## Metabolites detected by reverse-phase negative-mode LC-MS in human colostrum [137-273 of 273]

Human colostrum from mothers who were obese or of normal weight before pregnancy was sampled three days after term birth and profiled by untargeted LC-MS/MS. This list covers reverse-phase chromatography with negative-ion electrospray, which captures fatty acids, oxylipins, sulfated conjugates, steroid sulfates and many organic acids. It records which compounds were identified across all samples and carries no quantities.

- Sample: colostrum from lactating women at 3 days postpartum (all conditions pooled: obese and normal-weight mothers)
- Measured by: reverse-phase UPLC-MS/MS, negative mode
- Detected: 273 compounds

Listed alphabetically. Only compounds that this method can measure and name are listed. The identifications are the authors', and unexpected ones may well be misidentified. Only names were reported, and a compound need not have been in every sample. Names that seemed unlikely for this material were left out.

- FAD
- Fucitol
- gamma-Glu-Tyr
- Genistein
- Glycerol
- Glycocholic acid
- Guaiacol sulfate
- Guanosine
- Heptadecanoic acid
- Heptanoic acid
- Hesperetin
- Hexadecanedioic acid
- Hexanoylglutamine
- Hippuric acid
- His-Ala
- Histidine
- Hydroxy-CMPF (tentative)
- Ile-Gly
- Indole-3-acetic acid
- Indole-3-carboxylic acid
- Indole-3-propionic acid
- Indolelactic acid
- Indolepropionylglycine
- Indoxyl sulfate
- Inosine
- Isocaproic acid
- Isovaleric acid
- Ketoleucine
- Kynurenic acid
- Lauric acid
- Leu-Ala
- Linoleic acid
- Linoleoyl ethanolamide
- LPC 16:0 (tentative)
- LPE 18:0 (tentative)
- LPI 16:0
- LPI 18:0
- LPS 18:0 (tentative)
- LPS 18:2 (tentative)
- Malic acid
- Malonic acid
- Maltotetraose
- MG 14:0
- MG 16:0
- MG 16:1 (tentative)
- MG 17:0
- MG 17:1 (tentative)
- MG 18:1
- MG 18:2
- MG 18:3
- MG 20:2
- MG 20:2 (tentative)
- MG 20:3
- MG 20:4
- MG 22:6
- MG 22:6 (tentative)
- Myristic acid
- N-Acetyl-beta-alanine
- N-Acetylaspartic acid
- N-Acetylcitrulline
- N-Acetylhomocitrulline
- N-Acetylisoleucine
- N-Acetylleucine
- N-Acetylmethionine
- N-Acetylphenylalanine
- N-Acetyltaurine
- N-Acetylthreonine
- N-Acetyltryptophan
- N-Acetyltyrosine
- N-Acetylvaline
- N-Formylanthranilic acid
- N-Formylmethionine
- N-Lactoyl isoleucine
- N-Lactoylleucine
- N5-Acetylornithine
- N6-Acetyllysine
- N6-Carbamoylthreonyladenosine
- NAD+
- Naringenin
- Nonadecanoic acid
- Nonanoic acid
- Octadecanedioic acid
- Octadecenedioic acid (tentative)
- Oleoyl ethanolamide
- Oxalic acid
- Oxindole-3-acetic acid
- p-Cresol sulfate
- Palmitic acid
- Palmitoleic acid
- Palmitoylethanolamide
- Pantoic acid
- Pantothenic acid
- Pentadecanoic acid
- Phenol sulfate
- Phenylacetic acid
- Phenylacetylglutamine
- Phenyllactic acid
- Phenylpyruvic acid
- Phosphocreatine
- Phosphoethanolamine
- Phosphoserine
- Pregnanediol 3-O-glucuronide
- Pregnanolone sulfate or Allopregnanolone sulfate
- Prostaglandin E2
- Pseudouridine
- Pyroglutamic acid
- Pyrraline
- Riboflavin
- S-Adenosylhomocysteine
- Salicyluric acid
- Sebacic acid
- Sedoheptulose 7-phosphate
- Stearic acid
- Stearidonic acid
- Succinyladenosine
- Sulfate (tentative)
- Sulfolithocholylglycine (tentative)
- Tartaric acid
- Taurochenodeoxycholic acid
- Taurodeoxycholic acid
- Tetradecanedioic acid
- Theophylline
- Thymidine
- Thymine
- Tyr-Gly
- Tyramine O-sulfate
- Tyrosol
- Undecanedioic acid
- Undecanoic acid
- Uric acid
- Uridine
- Val-Gly
- Valeric acid
- Vanillactic acid
- Vanilloylglycine
- Xanthosine
- Xanthosine 5'-monophosphate